== PC 39:4 ==

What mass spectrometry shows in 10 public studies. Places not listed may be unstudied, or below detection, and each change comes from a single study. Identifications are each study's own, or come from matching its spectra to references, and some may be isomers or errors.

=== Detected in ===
liver (Mus musculus)	3 studies
blood plasma (Homo sapiens)	2 studies
heart (Mus musculus)	2 studies
young adult (Caenorhabditis elegans)	1 study
blood (Homo sapiens)	1 study
blood serum (Homo sapiens)	1 study
alveolar macrophages (Mus musculus)	1 study